## Serum metabolites of DDC-fed mice given Huaganjian extract compared with untreated DDC-fed mice (negative mode)

Male C57BL/6J mice on a 0.1% DDC diet, which induces cholestatic liver injury and fibrosis, received 1.0 g/kg Huaganjian extract or water by daily gavage for two weeks. Huaganjian is a traditional Chinese decoction of bitter orange, tangerine peel, white and tree peony root, gardenia fruit, Alisma rhizome and Fritillaria bulb, and it is used for liver protection. Serum was profiled by reversed-phase liquid chromatography–mass spectrometry in negative ionization mode.

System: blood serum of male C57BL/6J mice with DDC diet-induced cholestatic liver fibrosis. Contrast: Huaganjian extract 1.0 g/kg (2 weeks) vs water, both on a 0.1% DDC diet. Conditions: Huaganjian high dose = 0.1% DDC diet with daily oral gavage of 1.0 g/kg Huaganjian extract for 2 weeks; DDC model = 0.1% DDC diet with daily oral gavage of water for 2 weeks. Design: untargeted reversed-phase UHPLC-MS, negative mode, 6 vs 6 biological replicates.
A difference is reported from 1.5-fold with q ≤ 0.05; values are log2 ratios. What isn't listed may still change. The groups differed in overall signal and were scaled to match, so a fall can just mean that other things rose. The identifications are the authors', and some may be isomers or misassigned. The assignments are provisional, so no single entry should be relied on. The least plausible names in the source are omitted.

Of 105 compounds compared, none was higher and 1 lower in “Huaganjian high dose” than in “DDC model”.

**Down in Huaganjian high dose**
Molecule	Log2 fold change	q
3a,6b,7a,12a-Tetrahydroxy-5b-cholanoic acid	-1.6	0.02

A tetrahydroxylated bile acid is lower in treated mice. Tetrahydroxy bile acids arise from extra hydroxylation of bile acids in the liver and tend to build up when bile flow is impaired. Plant-derived compounds and their conjugates from the extract also appear in treated serum, so not every difference is a change in the animals' own metabolism.